PC P-18:0_18:1

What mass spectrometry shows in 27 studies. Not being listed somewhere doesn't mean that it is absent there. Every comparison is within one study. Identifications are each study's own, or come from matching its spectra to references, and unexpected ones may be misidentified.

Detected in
• blood plasma (Homo sapiens); 4 studies
• A549 cells (Homo sapiens); 2 studies
• blood serum (Homo sapiens); 2 studies
• blood serum (Bos taurus); 1 study
• hindgut (Cyprinus carpio); 1 study
• hindgut (Cyprinus carpio with Aeromonas hydrophila); 1 study
• brain (Eleutheronema tetradactylum); 1 study
• epidermis (Epinephelus fuscoguttatus x Epinephelus lanceolatus); 1 study
• blood serum (Gallus gallus); 1 study
• peripheral blood mononuclear cells (Homo sapiens); 1 study
• HEK293T cells (Homo sapiens); 1 study
• A549 cells (Homo sapiens with Alphainfluenzavirus influenzae); 1 study
• SH-SY5Y cells (Homo sapiens); 1 study
• cerebral cortex (Homo sapiens); 1 study
• colon (Mus musculus); 1 study
• hippocampus (Mus musculus); 1 study
• BV-2 cells (Mus musculus); 1 study
• MSIE cells (Mus musculus); 1 study
• C2C12 cells (Mus musculus); 1 study
• blood serum (Mus musculus); 1 study
• RAW264.7 cells (Mus musculus); 1 study
• brain (Mus musculus); 1 study
• left ventricle (Papio anubis); 1 study

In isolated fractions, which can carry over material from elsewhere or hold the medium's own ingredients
• Huh7 cells, Golgi apparatus (Homo sapiens); 1 study

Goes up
• mid-brain segment including basal ganglia of C57BL/6 mice; postnatal day 56 vs postnatal day 21, vehicle-treated: 2× (n=6)